Title: Leu-Val

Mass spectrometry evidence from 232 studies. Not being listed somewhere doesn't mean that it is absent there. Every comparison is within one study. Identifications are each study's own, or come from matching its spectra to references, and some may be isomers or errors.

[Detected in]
  feces (Mus musculus)  35 studies
  feces (Homo sapiens)  22 studies
  blood serum (Homo sapiens)  8 studies
  cecal contents (Mus musculus)  8 studies
  blood serum (Mus musculus)  8 studies
  colon contents (Mus musculus)  7 studies
  liver (Mus musculus)  7 studies
  saliva (Homo sapiens)  3 studies
  colon (Mus musculus)  3 studies
  intestinal contents (Mus musculus)  3 studies
  leaf (Arabidopsis thaliana)  2 studies
  cecal contents (Gallus gallus)  2 studies
  cultured cells (Helicobacter pylori)  2 studies
  AGS cells (Homo sapiens)  2 studies
  intestinal contents (Larimichthys crocea)  2 studies
  rumen fluid (Ovis aries)  2 studies
  cultured cells (Salmonella enterica)  2 studies
  intestinal contents (Acrossocheilus fasciatus)  1 study
  salivary gland (Aedes aegypti)  1 study
  cultured cells (Alexandrium pacificum)  1 study
  whole body (Anopheles coluzzii with Plasmodium falciparum)  1 study
  hindgut (Apis mellifera)  1 study
  leaf (Arabidopsis thaliana with Botrytis cinerea)  1 study
  whole plant (Arabidopsis thaliana)  1 study
  leaf (Arabidopsis thaliana with Pseudomonas syringae)  1 study
  leaf (Arrhenatherum elatius)  1 study
  fine root (Arrhenatherum elatius)  1 study
  polyp (Aurelia coerulea)  1 study
  polyp (Aurelia coerulea with Bacillus paramycoides)  1 study
  fruiting body (Auricularia heimuer)  1 study
  cultured cells (Auxenochlorella pyrenoidosa)  1 study
  coelomic fluid (Azumapecten farreri)  1 study
  cultured cells (Bacillus siamensis)  1 study
  midgut (Bombyx mori)  1 study
  whole larva (Bombyx mori)  1 study
  rumen fluid (Bos grunniens)  1 study
  jejunum (Bos grunniens)  1 study
  jejunum (Bos grunniens with Escherichia coli)  1 study
  jejunum (Bos grunniens with Escherichia coli with Pediococcus pentosaceus)  1 study
  MDBK cells (Bos taurus)  1 study
  jejunal contents (Bos taurus)  1 study
  feces (Bos taurus)  1 study
  rumen fluid (Bos taurus)  1 study
  leaf (Bromus erectus)  1 study
  fine root (Bromus erectus)  1 study
  leaf (Camellia sinensis)  1 study
  tea infusion (Camellia sinensis)  1 study
  semen (Capra hircus)  1 study
  liver (Capra hircus)  1 study
  rumen fluid (Capra hircus)  1 study
  antler tip mesenchyme (Cervus nippon)  1 study
  leaf (Chimonobambusa quadrangularis)  1 study
  cultured cells (Chlorella sp.)  1 study
  pistil (Clematis)  1 study
  cultured cells (Coscinodiscus granii)  1 study
  cultured cells (Coscinodiscus granii with Lagenisma coscinodisci)  1 study
  CHO cells (Cricetulus griseus)  1 study
  intestine (Ctenopharyngodon idella)  1 study
  hindgut (Cyprinus carpio)  1 study
  hindgut (Cyprinus carpio with Aeromonas hydrophila)  1 study
  intestinal contents (Cyprinus carpio)  1 study
  bulbil (Dioscorea polystachya)  1 study
  leaf (Festuca rubra)  1 study
  cecum (Gallus gallus)  1 study
  jejunal contents (Gallus gallus)  1 study
  leaf (Glycine max)  1 study
  root (Glycine max)  1 study
  seed (Glycine max)  1 study
  stem (Glycine max)  1 study
  cultured cells (Hannaella zeae)  1 study
  nasal cavity (Homo sapiens)  1 study
  liver (Homo sapiens)  1 study
  HONE-1 cells (Homo sapiens)  1 study
  colorectal tumor (Homo sapiens)  1 study
  HCT116 cells (Homo sapiens)  1 study
  HK-2 cells (Homo sapiens)  1 study
  A549 cells (Homo sapiens)  1 study
  HEK293 cells (Homo sapiens)  1 study
  diabetic foot ulcer (Homo sapiens with Staphylococcus aureus)  1 study
  left atrial appendage (Homo sapiens)  1 study
  breast milk (Homo sapiens)  1 study
  blood plasma (Homo sapiens)  1 study
  seminal plasma (Homo sapiens)  1 study
  podocytes (Homo sapiens)  1 study
  corneal epithelial cells (Homo sapiens)  1 study
  corneal epithelial cells (Homo sapiens with Panax notoginseng)  1 study
  forewing (Lycorma delicatula)  1 study
  flower bud (Malus domestica)  1 study
  feces (Manis javanica with Manis pentadactyla)  1 study
  leaf (Medicago x varia)  1 study
  fine root (Medicago x varia)  1 study
  intestinal contents (Micropterus salmoides)  1 study
  enthesis interstitial fluid (Mus musculus)  1 study
  hematopoietic stem cells (Mus musculus)  1 study
  oral squamous cell carcinoma (Mus musculus)  1 study
  heart left ventricle (Mus musculus)  1 study
  feces (Mus musculus with Rhizopus microsporus)  1 study
  blood plasma (Mus musculus)  1 study
  hepatocellular carcinoma (Mus musculus)  1 study
  tumor-associated macrophages (Mus musculus)  1 study
  feces (Mus musculus with Limosilactobacillus fermentum)  1 study
  4T1 tumor (Mus musculus)  1 study
  feces (Mus musculus with Saccharomyces boulardii)  1 study
  intestine (Mus musculus)  1 study
  gastrocnemius muscle (Mus musculus)  1 study
  gut contents (Mus musculus)  1 study
  intestinal contents (Mus musculus with Escherichia coli)  1 study
  stomach (Mus musculus)  1 study
  NIH-3T3 cells (Mus musculus)  1 study
  hippocampus (Mus musculus)  1 study
  heart (Mus musculus)  1 study
  root (Nicotiana tabacum)  1 study
  cultured cells (Nostoc sp.)  1 study
  longissimus dorsi muscle (Oryctolagus cuniculus)  1 study
  colonic contents (Ovis aries)  1 study
  longissimus dorsi muscle (Ovis aries)  1 study
  feces (Ovis aries)  1 study
  blood serum (Ovis aries)  1 study
  rumen contents (Ovis aries)  1 study
  cultured cells (Pasteurella multocida)  1 study
  mycelium (Penicillium italicum)  1 study
  pod (Phaseolus vulgaris)  1 study
  flower (Piper sarmentosum)  1 study
  fruiting body (Pleurotus geesteranus)  1 study
  leaf (Populus deltoides)  1 study
  phloem (Populus deltoides)  1 study
  feces (Rattus norvegicus)  1 study
  colon (Rattus norvegicus)  1 study
  esophagus (Rattus norvegicus)  1 study
  liver (Rattus norvegicus)  1 study
  blood serum (Rattus norvegicus)  1 study
  cecal contents (Rattus norvegicus)  1 study
  shoot (Secale cereale)  1 study
  intestinal contents (Siniperca chuatsi)  1 study
  fruit (Solanum lycopersicum)  1 study
  tuber (Solanum tuberosum)  1 study
  root (Sorghum bicolor)  1 study
  cultured cells (Staphylococcus aureus)  1 study
  endometrium (Sus scrofa)  1 study
  colon contents (Sus scrofa)  1 study
  jejunum (Sus scrofa)  1 study
  sausage (Sus scrofa)  1 study
  feces (Trachemys scripta elegans)  1 study
  leaf (Trisetum flavescens)  1 study
  fine root (Trisetum flavescens)  1 study
  leaf (Vicia cracca)  1 study
  cane (Vitis vinifera)  1 study
  pasture forage (microbial community)  1 study
  soil (microbial community with Glycine max)  1 study

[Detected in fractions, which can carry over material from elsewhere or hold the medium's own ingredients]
  cultured cells, culture medium (Saccharomyces cerevisiae)  2 studies
  cell suspension culture, soluble fraction (Arabidopsis thaliana)  1 study
  duodenum, mucus (Camelus bactrianus)  1 study
  cultured cells, culture medium (Enterococcus faecium)  1 study
  root exudate (Haloxylon ammodendron)  1 study
  gastric cancer organoids, culture medium (Homo sapiens)  1 study
  Caco-2 cells, culture medium (Homo sapiens)  1 study
  cultured cells, culture medium (Lacticaseibacillus rhamnosus)  1 study
  leaf apoplast, apoplastic fluid (Lactuca sativa with Escherichia coli)  1 study
  cultured cells, culture medium (Pseudarthrobacter oxydans)  1 study
  cultured cells, culture medium (Rhizopus microsporus)  1 study
  cultured cells, culture medium (Saccharomyces cerevisiae with Weissella confusa)  1 study
  cultured cells, culture medium (Streptomyces sp. HU2014)  1 study
  cultured cells, culture medium (Weissella confusa)  1 study

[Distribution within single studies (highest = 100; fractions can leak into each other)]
  Camelus bactrianus: duodenum mucus 100, ileum mucus 2, jejunum mucus 2

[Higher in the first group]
  forced-swimming fatigue vs normal control, in serum of Sprague-Dawley rats: 5.1x (n=3)
  high-fat diet vs normal chow, both under normal light/dark cycle, in cecal contents of male C57BL/6J mice: 6x (n=6)
  LPS+OVA airway inflammation vs PBS control, females, in caecal contents of juvenile BALB/c mice: 3.4x (n=5)
  low florfenicol vs none, both with PLA microplastics, in Auxenochlorella pyrenoidosa cells from 60-day co-cultures with lake-water bacteria: 1.9x (n=3)
  uric acid (6400 µmol/L, 48 h) vs MRS medium alone, in conditioned MRS medium of Lacticaseibacillus rhamnosus M2b cultures: 2.1x (n=6)
  sarafloxacin-resistant vs susceptible strain evolved from the same parent, in Salmonella enterica serovar Typhimurium CICC21484 cells grown in LB to exponential phase: 26x (n=6)
  royal jelly vs no supplement, both on ethanol diet, in feces of male C57BL/6J mice: 1.6x (n=6)
  LPS-induced sepsis vs untreated, in intestine of C57BL/6 mice: 2.6x (n=7)
  Malus hupehensis leaf extract (1.68 g/kg, 10 days) vs saline, both with carbon tetrachloride-induced liver injury, in liver of male C57BL/6J mice: 1.7x (n=7)
  storage at 20 °C for 8 days vs day 0, in preservative-free low-temperature pork sausage in natural porcine casing: 3.9x (n=6)
  storage at 20 °C for 10 days vs day 0, in preservative-free low-temperature pork sausage in natural porcine casing: 7.3x (n=6)
  storage at 20 °C for 12 days vs day 0, in preservative-free low-temperature pork sausage in natural porcine casing: 7.3x (n=6)

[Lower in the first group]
  Newcastle disease virus infection (MOI 3, 24 h) vs mock, in human A549 lung carcinoma cells: 1.8x (n=5)
  liver cirrhosis vs healthy, in human blood serum: 2.7x (n=26)
  intestinal Muc2 knockout vs wild type, both with cerulein-induced acute pancreatitis, in cecal contents of mice: 1.8x (n=5)
  after vs before S. cerevisiae F23 cultivation in Weissella-conditioned medium, in culture supernatant of Saccharomyces cerevisiae F23 vs culture supernatant of Weissella confusa AR1038 grown in YPDM, filter-sterilized: 2.2x (n=3)
  infants vs their mothers, 3 months postpartum, in stool of human infants vs stool of postpartum mothers: 6.9x (n=41)
  post-cholecystectomy diarrhea vs healthy, in human stool: 3.4x (n=17)

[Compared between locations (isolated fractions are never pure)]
  ileal vs duodenal Peyer's patches, in Camelus bactrianus mucus: 40x lower (n=6)
  jejunal vs duodenal Peyer's patches, in Camelus bactrianus mucus: 42x lower (n=6)